**Metabolites in mouse oral squamous cell carcinoma tumours, negative-mode LC-MS**

Oral squamous cell carcinoma tumours were grown in mice and their tissue was extracted with methanol for untargeted metabolite profiling by reverse-phase LC-MS in negative ion mode. These are the control tumours from a study testing whether components of saliva from patients with oral cancer affect tumour growth, so this group was not given saliva.

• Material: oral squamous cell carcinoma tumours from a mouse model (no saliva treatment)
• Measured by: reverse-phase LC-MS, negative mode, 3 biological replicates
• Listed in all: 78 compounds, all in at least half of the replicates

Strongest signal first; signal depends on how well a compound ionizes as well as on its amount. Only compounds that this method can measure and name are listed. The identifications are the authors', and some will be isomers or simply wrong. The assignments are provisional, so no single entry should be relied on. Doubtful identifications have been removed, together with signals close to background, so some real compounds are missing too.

• Linoleic acid
• Palmitic acid
• Lactic acid
• Stearic acid
• Hypoxanthine
• Uracil
• Xanthine
• Malic acid
• Myristic acid
• Taurine
• Glutamic acid
• Uridine
• Tryptophan
• Creatine
• LPE 22:6
• Succinic acid
• Uric acid
• LPI 20:4
• Histidine
• Threonine
• Pentadecanoic acid
• LPE 18:1
• 13-HODE
• LPE 16:0
• Myristoleic acid
• 9,10-EpOME
• LPE 20:4
• Heptadecanoic acid
• LPI 18:0
• LPE P-16:0
• Palmitoleic acid
• Cholesterol sulfate
• Glutamine
• LPE 18:2
• LPE 18:0
• Guanosine
• LPS 18:0
• LPI 18:1
• Cytidine
• Carnosine
• N-Acetylglucosamine 6-phosphate
• Xanthosine
• LPS 18:1
• LPI 18:2
• Sedoheptulose 7-phosphate
• LPI 16:0
• N-Acetylalanine
• PG 18:0_18:1
• LPE 22:5
• SDMA
• 12,13-DiHOME
• 14,15-DiHETrE
• 5'-Methylthioadenosine
• LPE 16:1
• 19,20-DiHDPA
• S-Adenosylhomocysteine
• Biliverdin
• Thymidine
• gamma-Glu-Ala
• LPA 16:0
• 9,10-DiHOME
• LPE 20:3
• Leu-Val
• FAD
• LPA 18:0
• Phosphocreatine
• N-Glycolylneuraminic acid
• Leu-Pro
• Deoxyuridine
• Glycerophosphoglycerol
• LPA 18:2
• Ophthalmic acid
• 11,12-DiHETrE
• PI 16:0_22:6
• LPA 20:4
• LPE 22:4
• CAR 6:0
• LPC 20:4

Free fatty acids, chiefly linoleic and palmitic acid, lead the list together with lactate, which suits a glycolytic tumour tissue. Purine breakdown products (hypoxanthine, xanthine, uric acid) and several oxidised linoleate products such as 13-HODE, 9,10-EpOME and the DiHOMEs are also detected. Some oxylipins and free fatty acids can rise after tissue collection, so their levels partly reflect handling as well as the living tumour.